Title: Polar metabolite changes from LPS in IFN-γ-primed mouse bone marrow-derived macrophages (negative mode)

Mouse bone marrow-derived macrophages were primed overnight with IFN-γ. Half then received 100 ng/ml LPS for 6 h, so this comparison isolates the LPS response in primed cells. IFN-γ priming strengthens many LPS-induced inflammatory responses. Metabolites were profiled by HILIC LC-MS in negative ion mode.

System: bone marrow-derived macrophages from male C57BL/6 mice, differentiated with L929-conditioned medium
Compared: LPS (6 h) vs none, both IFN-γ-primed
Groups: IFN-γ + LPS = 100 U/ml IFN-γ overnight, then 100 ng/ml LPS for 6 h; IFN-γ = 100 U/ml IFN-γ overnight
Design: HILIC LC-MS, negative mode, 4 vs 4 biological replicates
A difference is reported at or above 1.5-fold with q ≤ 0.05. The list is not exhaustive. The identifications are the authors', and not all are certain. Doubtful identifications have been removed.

Of 28 compounds tested, 11 were higher and none lower in “IFN-γ + LPS” than in “IFN-γ”.

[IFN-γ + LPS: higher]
Metabolite	Factor
Fructose 1,6-bisphosphate	9.6-fold
Ribose 5-phosphate	7.5-fold
Carbamoylaspartic acid	3.6-fold
3-Phosphoglyceric acid	3.4-fold
UDP-glucuronic acid	2.6-fold
2-Oxoglutaric acid	2.4-fold
Malic acid	2.1-fold
UDP-glucose	2.1-fold
UDP	1.8-fold
Glucosamine 6-phosphate	1.6-fold
Lactic acid	1.6-fold

Fructose 1,6-bisphosphate rises most, followed by ribose 5-phosphate from the pentose phosphate pathway; 3-phosphoglycerate and lactate also rise. This points to increased glucose use through glycolysis and its branches. The nucleotide sugars UDP-glucose and UDP-glucuronate and the pyrimidine intermediate carbamoylaspartate also increase.